# Salicyloylsalicin

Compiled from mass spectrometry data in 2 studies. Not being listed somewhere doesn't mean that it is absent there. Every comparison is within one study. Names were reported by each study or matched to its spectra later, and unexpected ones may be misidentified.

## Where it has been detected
phloem (Populus tremula)	1 study
cambium (Populus tremula)	1 study
expanding xylem (Populus tremula)	1 study
mature xylem (Populus tremula)	1 study
xylem fibers (Populus tremula)	1 study
xylem ray cells (Populus tremula)	1 study

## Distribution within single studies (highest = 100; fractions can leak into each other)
Populus tremula: phloem 100, cambium 22, mature xylem 11, expanding xylem 8

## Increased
0.4 mM vs 2.0 mM ammonium [xylem sap of greenhouse-grown Populus × canescens clone INRA 717-1B4 plants]: 1.7-fold (n=6)
0.4 mM vs 2.0 mM nitrate [xylem sap of greenhouse-grown Populus × canescens clone INRA 717-1B4 plants]: 2.3-fold (n=5)

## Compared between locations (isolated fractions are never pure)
cambium vs phloem [tangential cryosections of the stem wood-forming zone of mature Populus tremula trees]: 3.3-fold lower (n=5)
expanding xylem vs cambium [Populus tremula]: 5.8-fold lower (n=5)
mature xylem vs expanding xylem [Populus tremula]: 3.5-fold lower (n=5)
phloem vs cambium [Populus tremula]: 3.7-fold higher (n=5)